Title: Oat groat metabolites at 250 versus 0 kg N/ha applied nitrogen, ADAS Rosemaund 2014

Groats of four winter oat cultivars were compared between field plots that received 250 kg N/ha of ammonium nitrate in spring and unfertilised plots at ADAS Rosemaund, Herefordshire, in 2014, on soil with little residual nitrogen. Methanol extracts were profiled by reverse-phase UHPLC-MS in negative mode. Avenanthramides are oat-specific phenolic amides valued as antioxidants.

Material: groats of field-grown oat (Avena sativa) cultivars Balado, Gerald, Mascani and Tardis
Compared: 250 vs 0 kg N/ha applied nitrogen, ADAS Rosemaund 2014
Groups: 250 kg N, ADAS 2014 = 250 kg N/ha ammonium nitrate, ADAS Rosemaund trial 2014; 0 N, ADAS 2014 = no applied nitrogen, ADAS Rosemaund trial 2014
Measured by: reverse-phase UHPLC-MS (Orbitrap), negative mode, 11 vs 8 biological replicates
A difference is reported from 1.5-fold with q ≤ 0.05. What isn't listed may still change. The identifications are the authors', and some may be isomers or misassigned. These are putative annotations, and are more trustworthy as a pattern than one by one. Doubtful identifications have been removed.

Of 47 compounds compared, 6 were higher and 3 lower in “250 kg N, ADAS 2014” than in “0 N, ADAS 2014”.

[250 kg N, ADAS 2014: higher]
Tryptophan: 4.5×
LPC 16:0: 2.7×
LPE 18:2: 2.5×
LPC 18:1: 2.2×
Asparagine: 1.6×
Glutamic acid: 1.5×

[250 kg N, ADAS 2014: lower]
Avenanthramide B or Avenanthramide H (tentative): 2×
Avenanthramide G: 1.9×
Avenanthramide B: 1.6×

Higher nitrogen raised the free amino acids tryptophan, asparagine and glutamic acid and several lysophospholipids, and lowered avenanthramides. The 50–150 kg N/ha rates of this trial show part of this shift, which approaches its full size at 200 kg N/ha. Each group mixes four cultivars, which differ somewhat among themselves.